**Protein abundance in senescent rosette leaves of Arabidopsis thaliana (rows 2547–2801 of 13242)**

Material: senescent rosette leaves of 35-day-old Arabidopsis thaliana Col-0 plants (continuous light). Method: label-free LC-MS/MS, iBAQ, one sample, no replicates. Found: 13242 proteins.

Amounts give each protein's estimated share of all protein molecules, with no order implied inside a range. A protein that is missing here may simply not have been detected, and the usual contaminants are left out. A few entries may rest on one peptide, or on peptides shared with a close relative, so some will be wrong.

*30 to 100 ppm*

| symbol | description |
| --- | --- |
| AAP19-1 | AP-1 complex subunit sigma-1 |
| AAPT2 | Choline/ethanolaminephosphotransferase 2 |
| ABCI7 | Protein ABCI7, chloroplastic |
| ACA8 | Calcium-transporting ATPase 8, plasma membrane-type |
| ACBP4 | Acyl-CoA-binding domain-containing protein 4 |
| AHA2 | ATPase 2, plasma membrane-type |
| AMC1 | Metacaspase-1 |
| AMPD | AMP deaminase |
| AOX3 | Ubiquinol oxidase 3, mitochondrial |
| AP2M | AP-2 complex subunit mu |
| AP4M | AP-4 complex subunit mu |
| ARPN | Basic blue protein |
| ASA2 | Anthranilate synthase alpha subunit 2, chloroplastic |
| At1g04850 | UBA domain-containing protein |
| At1g05350 | Ubiquitin-like modifier-activating enzyme 5 |
| At1g06550 | 3-hydroxyisobutyryl-CoA hydrolase-like protein 5 |
| At1g09490 | NAD-dependent epimerase/dehydratase domain-containing protein |
| At1g13470 | (thale cress) hypothetical protein |
| At1g14170 | F7A19.25 protein |
| At1g14650 | Probable splicing factor 3A subunit 1 |
| At1g20880 | RNA-binding (RRM/RBD/RNP motifs) family protein |
| At1g26850 | Probable methyltransferase PMT2 |
| At1g27090 | (thale cress) hypothetical protein |
| At1g29700 | (thale cress) hypothetical protein |
| At1g31160 | HINT 2 |
| At1g35420 | Carboxymethylenebutenolidase homolog |
| At1g48610 | Putative DNA-binding protein At1g48610 |
| At1g49740 | (thale cress) hypothetical protein |
| AT1G51805 |  |
| At1g58280 | Phosphoglycerate mutase-like protein 2 |
| At1g60070 | AP-1 complex subunit gamma-2 |
| At1g65985 | Uncharacterized protein At1g65985 |
| At1g67350 | At1g67350 |
| At1g72230 | (thale cress) hypothetical protein |
| At1g72640 | At1g72640 |
| At1g76810 | Translation initiation factor IF-2 like protein |
| At1g79010 | NADH dehydrogenase [ubiquinone] iron-sulfur protein 8-A, mitochondrial |
| At1g79720 | (thale cress) hypothetical protein |
| At2g04520 | Eukaryotic translation initiation factor 4C |
| At2g18690 | Transmembrane protein |
| At2g18770 | Signal recognition particle receptor subunit beta |
| At2g25830 | Probable transcriptional regulatory protein At2g25830 |
| At2g26730 | Probable inactive receptor kinase At2g26730 |
| At2g29320 | Tropinone reductase homolog At2g29320 |
| At2g31240 | Putative kinesin light chain |
| At2g31350 | Hydroxyacylglutathione hydrolase 2, mitochondrial |
| At2g33410 | RRM domain-containing protein |
| At2g33845 | Expressed protein |
| At2g34160 | Uncharacterized protein At2g34160 |
| At2g35450 | Uncharacterized protein At2g35450 |
| At2g37240 | Thioredoxin-like protein AAED1, chloroplastic |
| At2g45060 | Alanine-tRNA ligase |
| At3g01850 | Ribulose-phosphate 3-epimerase |
| At3g03920 | Putative H/ACA ribonucleoprotein complex subunit 1-like protein 1 |
| At3g03980 | NADPH-dependent aldehyde reductase-like protein, chloroplastic |
| At3g04890 | AT3G04890 protein |
| At3g05150 | Sugar transporter ERD6-like 8 |
| At3g05280 | Protein YIP |
| At3g07640 | (thale cress) hypothetical protein |
| At3g11400 | Eukaryotic translation initiation factor 3 subunit like protein |
| At3g14620 | Putative cytochrome P450 |
| At3g15810 | Protein LURP-one-related 12 |
| At3g17930 | DAC |
| At3g19320 | Leucine-rich repeat (LRR) family protein |
| At3g21140 | Pyridoxamine 5'-phosphate oxidase family protein |
| At3g23300 | Probable methyltransferase PMT1 |
| AT3G24200 |  |
| At3g26140 | Cellulase (Glycosyl hydrolase family 5) protein |
| At3g44620 | acid phosphatase |
| At3g51050 | FG-GAP repeat-containing protein |
| At3g51130 | PHAF1 protein At3g51130 |
| At3g55140 | Pectate lyase |
| At3g59020 | Importin beta-like SAD2 homolog |
| At3g61260 | Uncharacterized protein At3g61260 |
| At3g62370 | AT3G62370 protein |
| At3g62530 | Uncharacterized protein At3g62530 |
| At4g08520 | Coatomer subunit zeta-3 |
| AT4G10060 |  |
| At4g12490 | pEARLI1-like lipid transfer protein 2 |
| At4g13550 | Uncharacterized protein At4g13550 |
| At4g14930 | (thale cress) hypothetical protein |
| At4g18930 | Cyclic phosphodiesterase |
| At4g26210 | Copia-like retroelement pol polyprotein |
| At4g31790 | Probable diphthine methyl ester synthase |
| At4g34215 | Probable carbohydrate esterase At4g34215 |
| At5g01010 | Uncharacterized protein At5g01010 |
| At5g03345 | Membrane magnesium transporter |
| AT5G08540 |  |
| AT5G08570 |  |
| At5g14680 | Adenine nucleotide alpha hydrolases-like superfamily protein |
| At5g16400 | Thioredoxin F2, chloroplastic |
| At5g21060 | Homoserine dehydrogenase |
| At5g23250 | Succinate--CoA ligase [ADP-forming] subunit alpha-2, mitochondrial |
| AT5G26260 |  |
| At5g26280 | AT5g26280/T19G15_130 |
| At5g37070 | (thale cress) hypothetical protein |
| At5g38520 | AB hydrolase-1 domain-containing protein |
| At5g38980 | At5g38980 |
| AT5G42070 |  |
| At5g43830 | DUF3700 domain-containing protein |
| At5g46070 | Uncharacterized protein At5g46070 |
| At5g47190 | Large ribosomal subunit protein bL19cy |
| At5g52190 | At5g52190 |
| At5g55530 | (thale cress) hypothetical protein |
| At5g55610 | Isopentenyl-diphosphate delta-isomerase |
| At5g57040 | VOC domain-containing protein |
| At5g57460 | AT5G57460 protein |
| At5g58030 | Trafficking protein particle complex subunit |
| At5g60460 | Protein transport protein Sec61 subunit beta |
| ATTI4 | Defensin-like protein 196 |
| AXS1 | UDP-D-apiose/UDP-D-xylose synthase 1 |
| BAM1 | Beta-amylase 1, chloroplastic |
| BG3 | Probable glucan endo-1,3-beta-glucosidase BG3 |
| BGLU40 | Beta-glucosidase 40 |
| BHLH80 | Transcription factor bHLH80 |
| BSD2 | Protein BUNDLE SHEATH DEFECTIVE 2, chloroplastic |
| BSL1 | Serine/threonine-protein phosphatase BSL1 |
| CBSCBSPB1 | CBS domain-containing protein CBSCBSPB1 |
| CBSDUF2 | DUF21 domain-containing protein At4g14230 |
| CDC25 | Dual specificity phosphatase Cdc25 |
| CER26 | Protein ECERIFERUM 26 |
| CFIS2 | Pre-mRNA cleavage factor Im 25 kDa subunit 2 |
| CIA1 | Protein CIA1 |
| CLMP1 | Protein CLMP1 |
| CLO | 110 kDa U5 small nuclear ribonucleoprotein component CLO |
| CML35 | Probable calcium-binding protein CML35 |
| CP33 | RNA-binding protein CP33, chloroplastic |
| CRWN1 | Protein CROWDED NUCLEI 1 |
| CSN3 | COP9 signalosome complex subunit 3 |
| CSP1 | Cold shock protein 1 |
| CSY1 | Citrate synthase 1, peroxisomal |
| CUT1 | 3-ketoacyl-CoA synthase 6 |
| CYP18-1 | Peptidyl-prolyl cis-trans isomerase CYP18-1 |
| CYP19-2 | Peptidyl-prolyl cis-trans isomerase CYP19-2 |
| CYP75B1 | Flavonoid 3'-monooxygenase |
| CYP89A2 | Cytochrome P450 89A2 |
| CYP98A3 | Cytochrome P450 98A3 |
| DEK4 | DEK domain-containing chromatin-associated protein 4 |
| DGK3 | Diacylglycerol kinase 3 |
| DHDPS2 | 4-hydroxy-tetrahydrodipicolinate synthase 2, chloroplastic |
| DMR6 | Protein DOWNY MILDEW RESISTANCE 6 |
| DRG1 | Developmentally-regulated G-protein 1 |
| DRP2A | Dynamin-2A |
| EIF2A | Eukaryotic translation initiation factor 2 subunit alpha |
| ENODL15 | Early nodulin-like protein 15 |
| EP3 | Endochitinase EP3 |
| ERDJ2A | DnaJ protein ERDJ2A |
| ERF1-1 | Eukaryotic peptide chain release factor subunit 1-1 |
| ETFQO | Electron transfer flavoprotein-ubiquinone oxidoreductase, mitochondrial |
| EXPA3 | Expansin-A3 |
| FC1 | Ferrochelatase-1, chloroplastic/mitochondrial |
| FLA15 | Fasciclin-like arabinogalactan protein 15 |
| FTRA2 | Ferredoxin-thioredoxin reductase subunit A2, chloroplastic |
| GASA14 | Gibberellin-regulated protein 14 |
| GAT1 | Thioredoxin M3, chloroplastic |
| GATA | Glutamyl-tRNA(Gln) amidotransferase subunit A, chloroplastic/mitochondrial |
| GLTP1 | Glycolipid transfer protein 1 |
| GRF5 | 14-3-3-like protein GF14 upsilon |
| GRXC5 | Glutaredoxin-C5, chloroplastic |
| GSTU27 | Glutathione S-transferase U27 |
| GSTU3 | Glutathione S-transferase U3 |
| GTL1 | Trihelix transcription factor GTL1 |
| HIPP26 | Heavy metal-associated isoprenylated plant protein 26 |
| HISN2 | Histidine biosynthesis bifunctional protein hisIE, chloroplastic |
| HLB1 | Protein HLB1 |
| ICDH | Peroxisomal isocitrate dehydrogenase [NADP] |
| IMPA4 | Importin subunit alpha-4 |
| KEA2 | K(+) efflux antiporter 2, chloroplastic |
| LAP3 | Leucine aminopeptidase 3, chloroplastic |
| LECRK41 | L-type lectin-domain containing receptor kinase IV.1 |
| LOX1 | Linoleate 9S-lipoxygenase 1 |
| MAP1A | Methionine aminopeptidase 1A |
| MDH2 | Malate dehydrogenase 2, cytoplasmic |
| MES16 | pFDCC methylesterase MES16 |
| MES3 | Methylesterase 3 |
| MOS11 | Protein MODIFIER OF SNC1 11 |
| MRF1 | MA3 DOMAIN-CONTAINING TRANSLATION REGULATORY FACTOR 1 |
| MRF3 | MA3 DOMAIN-CONTAINING TRANSLATION REGULATORY FACTOR 3 |
| MSRA1 | Peptide methionine sulfoxide reductase A1 |
| NAP1;1 | Nucleosome assembly protein 1;1 |
| NAT6 | Nucleobase-ascorbate transporter 6 |
| ndhF | NAD(P)H-quinone oxidoreductase subunit 5, chloroplastic |
| ndhM | NAD(P)H-quinone oxidoreductase subunit M, chloroplastic |
| NHL10 | NDR1/HIN1-like protein 10 |
| NIA2 | Nitrate reductase [NADH] 2 |
| NPF8.1 | Protein NRT1/ PTR FAMILY 8.1 |
| NSH3 | Nucleoside hydrolase 3 |
| NUDT14 | Nudix hydrolase 14, chloroplastic |
| NUP50A | Nuclear pore complex protein NUP50A |
| OPT3 | Oligopeptide transporter 3 |
| OTU2 | OVARIAN TUMOR DOMAIN-containing deubiquitinating enzyme 2 |
| OVA4 | Tryptophan--tRNA ligase, chloroplastic/mitochondrial |
| P4H9 | Probable prolyl 4-hydroxylase 9 |
| PAE8 | Pectin acetylesterase 8 |
| PAL2 | Phenylalanine ammonia-lyase 2 |
| PANK2 | Pantothenate kinase 2 |
| PDS5A | Sister chromatid cohesion protein PDS5 homolog A |
| PER2 |  |
| PFD5 | Prefoldin subunit 5 |
| PFK1 | ATP-dependent 6-phosphofructokinase 1 |
| PFP-ALPHA2 | Pyrophosphate--fructose 6-phosphate 1-phosphotransferase subunit alpha 2 |
| PGLP2 | Phosphoglycolate phosphatase 2 |
| PMEI10 | Pectinesterase inhibitor 10 |
| PUB1 | Probable ubiquitin conjugation factor E4 |
| PUMP5 | Mitochondrial uncoupling protein 5 |
| PUX10 | Plant UBX domain-containing protein 10 |
| RABA1A | Ras-related protein RABA1a |
| RABA1E | Ras-related protein RABA1e |
| RABG3B | Ras-related protein RABG3b |
| RACK1C | Small ribosomal subunit protein RACK1x |
| RAF1.1 | Rubisco accumulation factor 1.1, chloroplastic |
| RGGA | RGG repeats nuclear RNA binding protein A |
| RGP1 | UDP-arabinopyranose mutase 1 |
| RP1 | Pyruvate, phosphate dikinase regulatory protein 1, chloroplastic |
| RPI1 | Probable ribose-5-phosphate isomerase 1 |
| RPL10A | Large ribosomal subunit protein uL16z |
| RPL13D | Large ribosomal subunit protein eL13x |
| RPL19A | Large ribosomal subunit protein eL19x |
| RPL36A | Large ribosomal subunit protein eL36z |
| RPP1B | Large ribosomal subunit protein P1z |
| RPP8 | Disease resistance protein RPP8 |
| RPS6 | Small ribosomal subunit protein bS6c |
| S40-1 | Protein S40-1 |
| SAT3 | Serine acetyltransferase 3, mitochondrial |
| SCAMP3 | Secretory carrier-associated membrane protein 3 |
| SCPL7 | Serine carboxypeptidase-like 7 |
| SGT1A | Protein SGT1 homolog A |
| SIRB | Sirohydrochlorin ferrochelatase, chloroplastic |
| SKP1B | SKP1-like protein 1B |
| SMB |  |
| SR34A | Serine/arginine-rich splicing factor SR34A |
| SRP19 | Signal recognition particle 19 kDa protein |
| SS3 | Starch synthase 3, chloroplastic/amyloplastic |
| STT3A | Dolichyl-diphosphooligosaccharide--protein glycosyltransferase subunit STT3A |
| SYCO | Cysteine--tRNA ligase, chloroplastic/mitochondrial |
| TH1 | Thiamine biosynthetic bifunctional enzyme TH1, chloroplastic |
| TIC32 | Short-chain dehydrogenase TIC 32, chloroplastic |
| TIF3D1 | Eukaryotic translation initiation factor 3 subunit D |
| TIM17-2 | Mitochondrial import inner membrane translocase subunit TIM17-2 |
| TIM9 | Mitochondrial import inner membrane translocase subunit TIM9 |
| TOC159 | Translocase of chloroplast 159, chloroplastic |
| TOM2AH2 | Tetraspanin-18 |
| TOM5 | Mitochondrial import receptor subunit TOM5 homolog |
| TOM6 | Mitochondrial import receptor subunit TOM6 homolog |
| UBC4 | Ubiquitin-conjugating enzyme E2 4 |
| UGT75B1 | UDP-glycosyltransferase 75B1 |
| UGT75D1 | UDP-glycosyltransferase 75D1 |
| VCS | Enhancer of mRNA-decapping protein 4 |
| VIP1 | Transcription factor VIP1 |
| VPS26A | Vacuolar protein sorting-associated protein 26A |
| VQ22 | VQ motif-containing protein 22 |
| VSR1 | Vacuolar-sorting receptor 1 |
| WLIM2B | LIM domain-containing protein WLIM2b |
| XTH6 | Probable xyloglucan endotransglucosylase/hydrolase protein 6 |
| Y3IP1 | Ycf3-interacting protein 1, chloroplastic |